Title: 2,3-Butanediol

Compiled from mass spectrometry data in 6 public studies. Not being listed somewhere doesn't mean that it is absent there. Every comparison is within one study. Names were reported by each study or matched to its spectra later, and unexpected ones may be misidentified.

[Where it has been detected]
- feces (Ailuropoda melanoleuca)	1 study
- cultured cells (Candida glabrata)	1 study
- feces (Homo sapiens)	1 study
- feces (Mus musculus)	1 study
- wine (Vitis vinifera with Saccharomyces cerevisiae)	1 study
- cheese (microbial community with Bos taurus)	1 study

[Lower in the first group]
- Candida glabrata cells incubated in DMEM; ASN2 deletion vs wild type, both 3 h in DMEM: 2.4x (n=6)